Small-molecule metabolites detected by GC-MS in gastrocnemius muscle of male ICR mice fed a low-AGE diet

Advanced glycation end-products (AGEs) form when sugars react with proteins and lipids, for example during baking of food, and have been linked to muscle loss with age. These male ICR mice served as controls in a dietary study and ate a standard AIN-93G diet low in AGEs, with plain drinking water, for eight weeks. Gastrocnemius muscle was collected after an 18-hour fast, portions from pairs of animals were pooled, and polar metabolites were profiled by gas chromatography-mass spectrometry after methoximation and silylation.

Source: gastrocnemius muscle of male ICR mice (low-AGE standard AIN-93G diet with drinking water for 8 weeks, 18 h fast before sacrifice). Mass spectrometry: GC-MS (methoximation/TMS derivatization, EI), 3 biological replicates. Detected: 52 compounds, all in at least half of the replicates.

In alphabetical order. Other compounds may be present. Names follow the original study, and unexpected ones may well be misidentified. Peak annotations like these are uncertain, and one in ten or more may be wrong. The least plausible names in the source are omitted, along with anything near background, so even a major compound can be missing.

1,5-Anhydroglucitol; 2-Hydroxyglutaric acid; 3-Hydroxybutyric acid; 3-Phosphoglyceric acid; 4-Hydroxyproline; Alanine; Arabitol; Ascorbic acid; Asparagine; Aspartic acid; beta-Alanine; Capric acid; Citric acid; Creatinine; Cysteine; Ethanolamine; Fumaric acid.
Galactitol; Glucose; Glucose 6-phosphate; Glycerol; Glycerol 3-phosphate; Glycine; Glycolic acid; Hypotaurine; Inositol; Isoleucine or allo-Isoleucine; Lactic acid; Leucine; Malic acid; Methionine; N-Acetylaspartic acid; N-Acetylserine; Nicotinamide.
Palmitic acid; Pantothenic acid; Phenylalanine; Phosphate; Phosphoethanolamine; Proline; Putrescine; Pyroglutamic acid; Pyruvic acid; Ribitol; Serine; Sorbitol; Succinic acid; Taurine; Threonic acid; Threonine; Urea.
Valine.

The detected compounds span the core of muscle energy metabolism, including glucose, glucose 6-phosphate, 3-phosphoglyceric acid, pyruvic and lactic acid and the citric-acid-cycle acids citrate, succinate, fumarate and malate, together with free amino acids, taurine and creatinine. The ketone body 3-hydroxybutyric acid is consistent with the 18-hour fast before sampling. All names are putative assignments from a retention-index and spectral library search, not confirmed with authentic standards.